CAR 24:0

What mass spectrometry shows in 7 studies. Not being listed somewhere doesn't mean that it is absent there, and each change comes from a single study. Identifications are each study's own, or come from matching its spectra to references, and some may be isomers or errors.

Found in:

  blood plasma (Homo sapiens)	3 studies
  blood serum (Mus musculus)	2 studies
  feces (Homo sapiens)	1 study
  lens fiber cells (Mus musculus)	1 study
  liver (Mus musculus)	1 study
  skeletal muscle (Mus musculus)	1 study
  visceral white adipose tissue (Mus musculus)	1 study

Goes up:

  high-fat diet vs standard diet, wild type [skeletal muscle of adult male C57BL/6J mice]: 1.8x (n=5)